## TG 22:6_32:0

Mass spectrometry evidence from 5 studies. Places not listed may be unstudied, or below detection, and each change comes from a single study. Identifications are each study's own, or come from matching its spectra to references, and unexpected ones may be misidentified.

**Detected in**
786-O xenograft tumor (Homo sapiens with Mus musculus)	1 study
blood serum (Homo sapiens)	1 study
blood plasma (Homo sapiens)	1 study
breast cancer cell lines (Homo sapiens)	1 study
EO771 cells (Mus musculus)	1 study

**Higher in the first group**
EDTA blood plasma of adults | acute COVID-19 (at hospital admission) vs healthy controls | 1.8x (n=28)